== Oxylipins released by human platelets after thrombin stimulation versus resting platelets ==

Washed platelets from healthy human donors were stimulated with 1 U/ml thrombin for 5 minutes, or were left unstimulated. The cell-free supernatants were analysed with a targeted LC-MRM assay for free fatty acids and oxylipins. Thrombin activates platelets through PAR1 and PAR4. This triggers the release of arachidonic acid from membrane phospholipids by cytosolic phospholipase A2.

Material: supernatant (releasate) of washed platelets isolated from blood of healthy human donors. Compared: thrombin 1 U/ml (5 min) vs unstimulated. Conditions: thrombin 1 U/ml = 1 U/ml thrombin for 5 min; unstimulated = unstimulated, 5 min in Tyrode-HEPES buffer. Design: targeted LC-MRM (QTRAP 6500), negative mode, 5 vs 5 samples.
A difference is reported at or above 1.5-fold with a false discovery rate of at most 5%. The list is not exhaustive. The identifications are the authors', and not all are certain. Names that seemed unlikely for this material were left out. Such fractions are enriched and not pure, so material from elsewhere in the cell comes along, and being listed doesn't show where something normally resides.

Of 9 compounds tested, 8 were higher and none lower in “thrombin 1 U/ml” than in “unstimulated”.

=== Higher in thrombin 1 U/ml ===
- 12-HHTrE [100×, 5/5 agree]
- 12-HETE [94×, 5/5 agree]
- TXB2 [74×, 5/5 agree]
- Arachidonic acid [48×, 5/5 agree]
- 9-HODE [20×, 5/5 agree]
- 12-HEPE [14×, 5/5 agree]
- 13-HODE [5.2×, 5/5 agree]
- EPA [2.3×, 5/5 agree]

Free arachidonic acid rises strongly, together with its cyclooxygenase–thromboxane synthase products 12-HHTrE and TXB2 and its 12-lipoxygenase product 12-HETE. EPA rises only modestly, while its 12-lipoxygenase product 12-HEPE increases much more.